Metabolites identified in mouse serum by negative-mode untargeted LC-MS/MS

Serum was collected from mice fed normal chow, a high-fat diet, or a high-fat diet with added Faecalibaculum rodentium, a gut bacterium that the study links to the metabolic benefits of dietary leucine restriction. Metabolites were extracted with acetonitrile and methanol and analysed by untargeted reverse-phase LC-MS/MS in negative ionisation mode. Names were assigned by database matching and are reported for all animals together.

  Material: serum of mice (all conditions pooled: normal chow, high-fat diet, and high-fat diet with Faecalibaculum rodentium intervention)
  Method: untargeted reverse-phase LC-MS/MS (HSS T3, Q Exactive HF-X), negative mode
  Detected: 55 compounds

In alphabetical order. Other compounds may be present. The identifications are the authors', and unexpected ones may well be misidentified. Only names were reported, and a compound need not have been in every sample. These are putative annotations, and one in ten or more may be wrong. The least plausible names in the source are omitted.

  12-HETE
  2-Hydroxy-3-methylbutyric acid
  2-Hydroxy-3-methylpentanoic acid
  2-Hydroxybutyric acid
  3-Hydroxydodecanoic acid
  3-Methyl-2-oxovaleric acid
  4-Pyridoxic acid
  7-Ketodeoxycholic acid
  Ala-Pro
  Alanine
  Allantoin
  Arginine
  Asp-Thr
  Aspartic acid
  Cholesterol sulfate
  Cholic acid
  Citric acid
  Deoxycholic acid
  Dodecanedioic acid
  Glu-Leu
  Gluconic acid
  Glutamic acid
  Glutamine
  Hexadecanedioic acid
  Hexanoylglycine
  Homovanillic acid sulfate
  Hydroxyphenyllactic acid
  Indoxyl sulfate
  LPC 16:0
  LPC 16:1
  LPC 18:0
  LPC 20:3
  LPC 20:4
  LPC 20:5
  LPC 22:6
  LPE 20:4
  LPE 22:6
  Malic acid
  p-Cresol glucuronide
  p-Cresol sulfate
  PC 16:0_20:4
  PC 16:0_20:5
  PC 18:0_20:4
  PC 18:0_22:6
  PE 16:0_22:6
  PE 18:0_18:2
  PE 18:1_22:6
  PE P-16:0_20:4
  Phenol sulfate
  Phosphate
  PI 18:0_20:4
  Serine
  Taurine
  Tryptophan
  Uric acid

The identifications span lysophospholipids and diacyl phospholipids, many carrying arachidonate or docosahexaenoate chains, along with primary and secondary bile acids such as cholic and deoxycholic acid. Several compounds are made by gut bacteria or by the host from bacterial products, including indoxyl sulfate, p-cresol sulfate, p-cresol glucuronide and phenol sulfate. Because no amounts are given, these names show only what was detected, not how much of each is present.